## Leaf metabolites of Peucedanum praeruptorum at fruiting versus vegetative stage

Leaves of the medicinal carrot-family plant Peucedanum praeruptorum were sampled at the fruiting stage and at the earlier vegetative stage. Metabolites were profiled by untargeted liquid chromatography–mass spectrometry. Pipecolic acid is a lysine-derived metabolite, and 4-hydroxycinnamic acid is an early intermediate of the phenylpropanoid pathway that feeds coumarin synthesis.

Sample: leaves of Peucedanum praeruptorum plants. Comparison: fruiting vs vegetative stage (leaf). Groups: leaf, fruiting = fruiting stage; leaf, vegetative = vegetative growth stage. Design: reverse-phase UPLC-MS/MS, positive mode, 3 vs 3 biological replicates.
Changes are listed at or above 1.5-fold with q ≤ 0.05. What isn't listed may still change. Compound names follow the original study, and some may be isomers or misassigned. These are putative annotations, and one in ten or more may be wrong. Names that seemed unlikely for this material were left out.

Of 38 compounds tested, none was higher and 3 lower in “leaf, fruiting” than in “leaf, vegetative”.

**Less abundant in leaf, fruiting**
Pipecolic acid: 25×, 3/3 agree, q=0.04; 4-Hydroxycinnamic acid: 11×, 3/3 agree, q=0.02; 5'-Methylthioadenosine: 8.5×, 3/3 agree, q=0.007.

Pipecolic acid, 4-hydroxycinnamic acid and 5'-methylthioadenosine are lower in fruiting-stage leaves.